# TG 16:1_18:2_22:6

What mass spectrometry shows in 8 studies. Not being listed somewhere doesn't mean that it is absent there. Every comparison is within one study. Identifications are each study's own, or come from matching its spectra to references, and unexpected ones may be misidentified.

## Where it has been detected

- liver (Mus musculus): 3 studies
- blood plasma (Mus musculus): 1 study
- heart (Mus musculus): 1 study
- colon (Mus musculus): 1 study
- kidney (Mus musculus): 1 study
- liver (Sus scrofa): 1 study